Metabolites in extracellular vesicles from Alicyclobacillus acidoterrestris grown at pH 4.0

Alicyclobacillus acidoterrestris is an acid-loving, heat-tolerant, spore-forming bacterium that spoils fruit juices and normally grows well around pH 4. Extracellular vesicles were collected from log-phase cultures at pH 4.0 and 45 °C. They were purified by filtration and repeated ultracentrifugation. Their small-molecule content was then profiled by hydrophilic-interaction LC-MS in negative ion mode.

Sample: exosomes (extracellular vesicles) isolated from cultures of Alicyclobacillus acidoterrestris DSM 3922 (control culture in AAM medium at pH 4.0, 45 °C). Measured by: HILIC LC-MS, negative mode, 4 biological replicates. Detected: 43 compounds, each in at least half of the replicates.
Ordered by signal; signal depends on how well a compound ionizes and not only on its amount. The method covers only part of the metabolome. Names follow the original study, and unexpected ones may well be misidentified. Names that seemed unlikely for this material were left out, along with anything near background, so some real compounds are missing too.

Citric acid
Fructose
Myristic acid
Lauric acid
Pyroglutamic acid
Lactic acid
Pentadecanoic acid
Gluconic acid
Uridine
Methionine
Mannose
Glutamic acid
4-Hydroxybenzoic acid
cAMP
Thymidine
Uracil
3-Hydroxyoctanoic acid
Inosine
3-Hydroxybutyric acid
Anthranilic acid
Cytidine
LPE 16:0
Trehalose
Phosphoenolpyruvic acid
UDP-glucose
Glycerophosphoethanolamine
LPE 18:0
LPG 16:0
UMP
Xanthosine
Glucose 1-phosphate
GMP
Ala-Phe
ADP
UDP-N-acetylglucosamine
N-Acetylmuramic acid
dTMP
NAD+
N-Acetylglucosamine 1-phosphate
dAMP
Ala-Gln
UDP-N-acetylmuramic acid
NADP+

The list combines fatty acids, sugars, organic acids, nucleosides and nucleotides with several peptidoglycan precursors (UDP-N-acetylglucosamine, UDP-N-acetylmuramic acid, N-acetylmuramic acid). Vesicle pellets prepared from whole cultures can carry over medium components and debris from lysed cells, so not every compound is necessarily packaged inside vesicles.